**Effect of 10% NaCl on candidate compatible solutes in Brevibacterium epidermidis TRM83610**

The halotolerant actinobacterium Brevibacterium epidermidis TRM83610 was grown for six days at 37 °C with 10% NaCl and compared with cells grown without added salt. Freeze-dried cells were extracted and analysed with a targeted LC-MS/MS panel of candidate compatible solutes and their precursors. Compatible solutes are organic osmolytes that let cells balance high external salt.

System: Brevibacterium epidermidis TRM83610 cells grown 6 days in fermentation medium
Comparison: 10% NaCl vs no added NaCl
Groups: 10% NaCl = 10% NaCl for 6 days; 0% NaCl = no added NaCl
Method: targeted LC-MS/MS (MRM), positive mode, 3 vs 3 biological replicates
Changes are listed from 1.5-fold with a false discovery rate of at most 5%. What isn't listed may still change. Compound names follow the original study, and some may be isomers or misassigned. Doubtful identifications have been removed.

Of 6 compounds compared, none was higher and 5 lower in “10% NaCl” than in “0% NaCl”.

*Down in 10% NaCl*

| name | fold |
| --- | --- |
| Aspartic acid | 16-fold |
| Glutamine | 10-fold |
| Glutamic acid | 9.1-fold |
| Betaine | 9-fold |
| N-Acetylornithine | 2.9-fold |

The ectoine precursors aspartic acid and glutamic acid drop sharply at 10% NaCl. Glutamine and betaine drop by a similar order, and N-acetylornithine declines more modestly. Ectoine was not measured in this panel.